Shoot lipids of tunicamycin-treated Arabidopsis thaliana seedlings: IRE1A-complemented line versus ire1a ire1b double mutant (negative-mode LC-MS)

Arabidopsis thaliana seedlings were grown for 14 days in vitro on medium containing tunicamycin, which blocks N-linked glycosylation and triggers endoplasmic reticulum stress. An ire1a ire1b double mutant lacking both IRE1 stress sensors is compared with the same mutant carrying a wild-type IRE1A transgene, to see which shoot lipid changes depend on IRE1A. Apolar shoot extracts were profiled by reverse-phase LC-MS in negative ion mode.

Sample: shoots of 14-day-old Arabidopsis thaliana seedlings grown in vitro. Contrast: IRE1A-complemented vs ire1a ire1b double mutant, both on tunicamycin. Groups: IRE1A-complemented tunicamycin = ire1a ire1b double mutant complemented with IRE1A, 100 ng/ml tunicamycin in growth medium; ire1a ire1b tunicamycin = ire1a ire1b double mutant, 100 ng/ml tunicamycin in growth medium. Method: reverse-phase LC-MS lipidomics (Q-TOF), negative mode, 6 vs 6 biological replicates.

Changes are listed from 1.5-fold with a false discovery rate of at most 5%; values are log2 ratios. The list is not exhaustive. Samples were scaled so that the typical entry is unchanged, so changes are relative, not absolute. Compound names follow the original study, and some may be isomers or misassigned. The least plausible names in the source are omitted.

Of 79 compounds tested, 2 were higher and 2 lower in “IRE1A-complemented tunicamycin” than in “ire1a ire1b tunicamycin”.

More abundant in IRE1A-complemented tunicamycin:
compound	log2_fold_change	same_direction_in
PC 16:3_18:3	+0.8	6/6
MGDG 18:3_18:3;O2	+0.6	6/6

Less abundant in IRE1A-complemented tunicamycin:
compound	log2_fold_change	same_direction_in
PC 18:3_11:0;O	-0.7	6/6
Cer 18:1;O3/26:0;O	-0.6	6/6

Reintroducing IRE1A lowers an oxidized phosphatidylcholine with a truncated 11-carbon chain and a hydroxylated very-long-chain ceramide, both species that are raised in the double mutant under tunicamycin. Few lipids pass the significance test, and their changes are modest.